Polar metabolites in cerebrospinal fluid of seropositive, parasite-negative people from an Angolan sleeping sickness area (HILIC LC-MS, positive ion mode)

Residents of a Trypanosoma brucei gambiense endemic area gave cerebrospinal fluid. They were serologically positive in screening, but no trypanosomes were found in their blood, lymph or CSF. Extracts of the stored fluid were analysed by hydrophilic-interaction chromatography with high-resolution mass spectrometry in positive ion mode. Compound names are putative matches by mass, retention time and fragmentation.

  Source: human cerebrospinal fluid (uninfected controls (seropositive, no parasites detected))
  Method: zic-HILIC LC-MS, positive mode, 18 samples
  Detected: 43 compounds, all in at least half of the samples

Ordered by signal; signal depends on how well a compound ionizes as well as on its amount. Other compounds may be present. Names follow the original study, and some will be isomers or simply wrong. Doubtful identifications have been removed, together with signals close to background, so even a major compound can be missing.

rank	molecule
1	Glutamine
2	Creatine
3	Leucine
4	Betaine
5	Phenylalanine
6	Carnitine
7	Choline
8	Arginine
9	Hypoxanthine
10	Tyrosine
11	CAR 2:0
12	Lysine
13	Histidine
14	Threonine
15	Methionine
16	Uric acid
17	Serine
18	Proline
19	Deoxycarnitine
20	Alanine
21	Xanthine
22	Tryptophan
23	Ornithine
24	Taurine
25	Asparagine
26	N6,N6,N6-Trimethyllysine
27	ADMA
28	Phenylacetic acid
29	Pseudouridine
30	3-Methyl-2-oxovaleric acid
31	N1-Methyl-2-pyridone-5-carboxamide
32	Pipecolic acid
33	Uridine
34	Citrulline
35	Inosine
36	3-Methylhistidine
37	N-Acetylputrescine
38	CAR 4:0
39	CAR 3:0
40	PC 34:1
41	N-Acetylglutamine
42	1-Methyladenosine
43	Kynurenine

Glutamine and creatine head the list, followed by free amino acids, betaine, choline, carnitine and short-chain acylcarnitines. Tryptophan and kynurenine, which belong to a pathway linked to inflammation, are detected at low levels.